## LPG 15:0

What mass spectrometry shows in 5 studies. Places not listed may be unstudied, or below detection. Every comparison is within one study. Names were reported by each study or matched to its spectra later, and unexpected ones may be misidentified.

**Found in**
- cecal contents (Gallus gallus) [1 study]
- feces (Mus musculus) [1 study]
- feces (Sus scrofa) [1 study]
- enrichment culture (microbial community) [1 study]

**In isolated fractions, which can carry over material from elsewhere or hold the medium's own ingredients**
- cultured cells, membranes (Akkermansia muciniphila) [1 study]
- cultured cells, membranes (Escherichia coli) [1 study]
- cultured cells, membranes (Fusobacterium nucleatum) [1 study]